TG 12:0_18:2_18:2

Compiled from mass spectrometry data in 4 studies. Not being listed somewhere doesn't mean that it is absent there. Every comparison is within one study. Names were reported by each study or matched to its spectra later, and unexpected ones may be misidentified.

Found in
- blood plasma (Homo sapiens)	1 study
- skin (Mus musculus)	1 study
- liver (Mus musculus)	1 study

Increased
- high-MUFA diet vs low-fat diet, both under cold exposure with calorie restriction — interscapular brown adipose tissue of mice — 2.8× (n=5)